Title: Threitol

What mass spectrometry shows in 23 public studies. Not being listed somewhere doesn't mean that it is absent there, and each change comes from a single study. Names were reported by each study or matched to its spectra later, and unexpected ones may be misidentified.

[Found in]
• urine (Homo sapiens); 4 studies
• blood serum (Homo sapiens); 2 studies
• blood plasma (Homo sapiens); 2 studies
• hindgut (Apis mellifera); 1 study
• seed (Arabidopsis thaliana); 1 study
• shoot (Arabidopsis thaliana); 1 study
• root (Arabidopsis thaliana); 1 study
• mesophyll cells (Brassica napus); 1 study
• cultured cells (Chlamydomonas reinhardtii); 1 study
• cultured cells (Dunaliella sp.); 1 study
• tempeh (Glycine max with Rhizopus sp.); 1 study
• feces (Mus musculus); 1 study
• urine (Mus musculus); 1 study
• embryonic fibroblasts (Mus musculus); 1 study
• induced renal tubular epithelial cells (Mus musculus); 1 study
• mIMCD-3 cells (Mus musculus); 1 study
• kidney (Mus musculus); 1 study
• blood plasma (Oryctolagus cuniculus); 1 study
• leaf (Pisum sativum); 1 study
• leaf (Withania somnifera); 1 study
• grassland soil (microbial community); 1 study
• hindgut (microbial community with Apis mellifera); 1 study

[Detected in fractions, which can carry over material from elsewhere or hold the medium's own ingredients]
• seedling, exudate (Arabidopsis thaliana); 1 study

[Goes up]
• cell-wall deficient Chlamydomonas reinhardtii CC-400 cw15 cells grown in light in TAP medium; nitrogen deprivation 2 h vs 0 h: 1.7-fold (n=3)
• cell-wall deficient Chlamydomonas reinhardtii CC-400 cw15 cells grown in light in TAP medium; nitrogen deprivation 12 h vs 0 h: 2.1-fold (n=3)
• cell-wall deficient Chlamydomonas reinhardtii CC-400 cw15 cells grown in light in TAP medium; nitrogen deprivation 24 h vs 0 h: 2.3-fold (n=3)
• tempe made from Glycine max soybeans fermented with a Rhizopus starter; sonication 30 min at 20 °C vs no sonication: 1.8-fold (n=3)